== Fecal metabolites of C57BL/6N mice given mucin in drinking water, negative-mode LC-MS ==

Male C57BL/6N mice drank water containing 1% mucin for one month, and their feces were compared with those of mice on plain water by untargeted LC-MS in negative ion mode. Mucins are large, heavily O-glycosylated glycoproteins. Their glycans begin with N-acetylgalactosamine, and gut bacteria can degrade both the glycans and the protein backbone as a nutrient source. Fecal metabolites reflect diet, host secretions and the metabolism of the gut microbiota together.

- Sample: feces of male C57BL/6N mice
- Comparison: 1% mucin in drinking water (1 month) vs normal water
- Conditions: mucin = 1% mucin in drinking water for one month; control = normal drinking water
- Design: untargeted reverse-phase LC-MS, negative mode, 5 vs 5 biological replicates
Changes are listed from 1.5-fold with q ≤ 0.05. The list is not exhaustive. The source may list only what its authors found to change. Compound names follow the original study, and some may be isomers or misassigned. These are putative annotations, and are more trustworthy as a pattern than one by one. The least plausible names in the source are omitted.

Of 17 compounds tested, 11 were higher and 5 lower in “mucin” than in “control”.

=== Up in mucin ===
Name	Fold change	Replicates agreeing
Val-Leu	6.2×	5/5
2-Oxo-4-methylthiobutanoic acid	6.1×	5/5
Val-Val	5.7×	5/5
Val-Ile	4×	5/5
Isolithocholic acid	3×	5/5
Ketoleucine	2.6×	5/5
Docosapentaenoic acid	2.2×	5/5
Glutamic acid	1.8×	4/5
Xanthine	1.7×	5/5
N-Acetylglutamic acid	1.6×	5/5
N-Acetylgalactosamine	1.6×	5/5

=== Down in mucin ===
Metabolite	Fold change	Replicates agreeing
Daidzin	5.2×	5/5
9-HOTrE	2.1×	5/5
EPA	1.9×	5/5
LPE 18:2	1.8×	5/5
9-HODE	1.8×	5/5

Mucin-fed mice show higher levels of dipeptides built from branched-chain amino acids. Also higher are the transamination products ketoleucine and 2-oxo-4-methylthiobutanoic acid, and N-acetylgalactosamine, the sugar that anchors mucin O-glycans. Lower are the chow-derived soy isoflavone glycoside daidzin, eicosapentaenoic acid and oxidized linoleic and linolenic acid products such as 9-HODE and 9-HOTrE. Mucin-fed animals differed from controls to varying degrees.